Phenolic compounds detected in roots of upland cotton (Gossypium hirsutum)

Roots were taken from upland cotton plants, both wild type and lines overexpressing GhPsbO, and analysed by targeted liquid chromatography–tandem mass spectrometry in negative ion mode. PsbO is the manganese-stabilising subunit of the oxygen-evolving complex of photosystem II in chloroplasts. In this study, raising its level was linked to higher photosynthesis and faster lignin deposition, which made the plants more resistant to the wilt fungus Verticillium dahliae. The page lists the compounds detected across all root samples together, without amounts.

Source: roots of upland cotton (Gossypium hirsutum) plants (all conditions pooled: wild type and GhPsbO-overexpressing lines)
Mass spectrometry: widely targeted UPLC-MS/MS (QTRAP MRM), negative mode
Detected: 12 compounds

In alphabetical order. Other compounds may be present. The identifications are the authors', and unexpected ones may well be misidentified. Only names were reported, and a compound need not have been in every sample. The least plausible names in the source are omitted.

4-Hydroxycinnamic acid
Caffeic acid
Catechin
Chlorogenic acid
Gallic acid
Gallocatechin
Kaempferol
Protocatechuic acid
Quercetin
Rutin
Salicylic acid
Vanillic acid

Every compound listed is a phenolic from the shikimate and phenylpropanoid pathways. They include hydroxycinnamic acids (4-hydroxycinnamic, caffeic and chlorogenic acids), which feed into lignin synthesis, hydroxybenzoic acids (gallic, protocatechuic, vanillic and salicylic acids), the flavan-3-ols catechin and gallocatechin, and the flavonols kaempferol, quercetin and its glycoside rutin. Salicylic acid is also a defence hormone, and the listing reflects a targeted panel rather than a full survey of root metabolites.